## Lipid composition of healthy human gingival tissue

Gingival biopsies from around the tooth, containing epithelium and a thin layer of connective tissue, were taken from the buccal side of people with clinically healthy gums. Their lipids were extracted and profiled by reverse-phase liquid chromatography-mass spectrometry in positive ion mode. Positive mode favours choline-containing lipids and neutral glycerolipids, so other classes such as PE and PS ionize less readily.

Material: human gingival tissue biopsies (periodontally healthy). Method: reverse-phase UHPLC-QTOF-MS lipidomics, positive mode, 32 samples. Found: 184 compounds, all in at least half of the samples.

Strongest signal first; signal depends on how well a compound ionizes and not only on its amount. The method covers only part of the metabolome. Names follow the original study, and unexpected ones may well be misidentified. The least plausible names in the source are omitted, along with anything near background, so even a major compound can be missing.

1. PC 16:0_18:2
2. PC 16:0_18:1
3. PC 16:0_16:0
4. SM 16:0;O2/18:1
5. PC 18:1_18:2
6. PC 16:0_16:1
7. PC 18:0_20:4
8. PE P-16:0/20:4
9. PC 18:0_18:1
10. TG 16:0_18:1_18:2
11. PC 18:1_20:4
12. TG 16:0_18:1_18:1
13. DG 38:4
14. PE 18:0_20:4
15. PE 18:0_18:2
16. PE P-18:0/20:4
17. PC 16:1_18:2
18. PE 16:1_22:5
19. SM 18:1;O2/24:1
20. PE P-16:0/22:6
21. TG 18:0_18:1_18:2
22. TG 18:1_18:1_18:2
23. PC 16:0_22:6
24. PC 16:0_18:0
25. PE P-16:0/18:1
26. PC 18:1_20:2
27. TG 16:0_16:1_18:1
28. PE 18:0_18:1
29. TG 16:0_18:2_18:2
30. SM 16:0;O2/18:0
31. PC 15:0_16:0
32. PC 18:2_20:2
33. PE 16:0_18:1
34. TG 16:0_16:0_18:1
35. PE 18:1_18:2
36. PE 16:0_18:2
37. Cer 18:1;O2/16:0
38. PC 17:0_18:2
39. PE P-16:0/18:2
40. DG 36:2
41. PC 18:2_20:4
42. TG 18:1_18:2_18:2
43. PE 16:0_20:4
44. SM 18:1;O2/18:0
45. PE 18:1_20:4
46. PE 18:1_22:6
47. PC 18:2_18:3
48. PE P-18:1/18:2
49. SM 16:1;O2/18:1
50. PC 15:0_18:2
51. PC 16:1_16:1
52. PE P-18:0/22:6
53. PE P-18:0/18:2
54. Cer 18:1;O2/24:1
55. SM 18:1;O2/22:0
56. TG 16:0_18:0_18:1
57. TG 18:0_18:1_18:1
58. DG 34:2
59. DG 34:1
60. PC 20:2_20:4
61. PC 17:0_18:1
62. PE P-18:0/22:5
63. PC 18:0_22:6
64. PC 20:1_20:4
65. PC 33:0
66. PC 14:0_16:1
67. PE P-18:1/22:6
68. PE 18:0_22:6
69. DG 36:3
70. PC 16:0_20:5
71. PE P-18:1/22:5
72. PE P-16:0/22:5
73. PE 18:0_22:4
74. TG 14:0_16:0_18:1
75. PE 18:2_18:2
76. SM 16:1;O2/22:0
77. PC 20:4_20:4
78. PE P-18:0/18:1
79. DG 36:1
80. Cer 18:1;O2/24:2
81. DG 18:0_20:3
82. PC 18:0_20:2
83. PE 18:0_20:3
84. PE P-18:0/22:4
85. TG 18:2_18:2_18:2
86. LPC 18:2
87. PE P-18:0/20:3
88. TG 16:0_16:0_16:0
89. DG 16:0_20:4
90. LPC 20:4
91. PC 18:1_22:6
92. PC 34:4
93. PC 18:0_22:4
94. PE P-17:0/20:4
95. PC 17:1_18:2
96. TG 18:1_18:1_20:4
97. TG 16:1_18:2_18:2
98. PS 18:0_22:6
99. PE 18:0_22:5
100. PE P-17:0/22:5
101. TG 18:1_18:2_20:1
102. Cer 18:1;O2/24:0
103. PE P-16:0/16:1
104. TG 14:0_16:0_18:2
105. TG 16:0_16:0_18:0
106. TG 18:1_18:2_20:2
107. LPC 16:0
108. PC 17:0_20:4
109. LPC 18:1
110. SM 18:1;O2/18:1
111. PE P-17:0/18:1
112. Hex2Cer 18:1;O2/16:0
113. SM 32:1;O2
114. DG 18:1_20:4
115. Cer 18:2;O2/16:0
116. SM 14:0;O2/18:0
117. DG 36:4
118. SM 18:1;O2/23:0
119. TG 16:0_17:1_18:1
120. CE 18:2
121. Cer 18:1;O2/26:0
122. Cer 18:1;O2/26:1
123. TG 18:1_18:1_20:1
124. PC 14:0_14:0
125. PE P-16:0/18:0
126. PE 16:1_20:4
127. DG 32:1
128. PE 18:1_22:5
129. PE P-17:0/22:6
130. TG 14:0_18:2_18:2
131. TG 18:0_18:0_18:1
132. TG 18:0_18:1_20:4
133. TG 16:0_17:0_18:1
134. TG 15:0_16:0_18:1
135. DG 16:0_16:0
136. DG 18:0_20:2
137. TG 18:1_18:2_20:4
138. PE P-16:0/16:0
139. Cer 18:1;O2/22:0
140. TG 17:0_18:1_18:1
141. TG 17:0_18:1_18:2
142. TG 16:0_18:2_20:4
143. Cer 18:1;O2/16:1
144. TG 15:0_18:1_18:2
145. PC 20:3_20:4
146. PE 16:0_16:0
147. LPE 20:4
148. TG 14:0_16:0_16:0
149. TG 16:0_18:0_18:0
150. TG 15:0_16:0_18:2
151. DG 18:0_22:4
152. DG 18:0_22:5
153. TG 12:0_16:0_18:1
154. PE 16:1_18:2
155. TG 18:0_18:0_20:4
156. TG 14:0_16:1_18:2
157. DG 34:3
158. Cer 18:1;O2/23:0
159. PE 16:0_18:3
160. TG 15:0_18:2_18:2
161. DG 18:0_22:6
162. CE 20:4
163. Cer 18:0;O2/16:0;O
164. TG 16:0_18:1_22:1
165. LPE 18:0
166. TG 18:1_18:1_22:6
167. TG 18:2_18:2_18:3
168. TG 17:1_18:1_18:2
169. Cer 18:1;O2/18:0
170. Hex2Cer 18:1;O2/24:1
171. TG 18:1_18:1_22:4
172. Cer 18:2;O2/18:0
173. Cer 18:1;O2/15:0
174. DG 16:0_18:0
175. TG 16:0_18:2_22:6
176. DG 16:0_22:6
177. PE 18:2_22:6
178. Cer 18:1;O2/20:0
179. TG 16:0_18:1_22:6
180. PE 15:0_16:0
181. TG 18:2_18:2_20:4
182. TG 12:0_14:0_18:2
183. PE 38:7
184. Hex2Cer 18:0;O2/16:0

Phosphatidylcholines carrying palmitate (16:0) with linoleate or oleate give the strongest signals, followed by PC 16:0_16:0, a sphingomyelin and further PC species. Ether-linked PE plasmalogens with arachidonate (20:4) or docosahexaenoate (22:6) are prominent among the PE species, as expected for membrane-rich epithelium. Triacylglycerols such as TG 16:0_18:1_18:2 are also detected, consistent with some stored lipid in the connective tissue.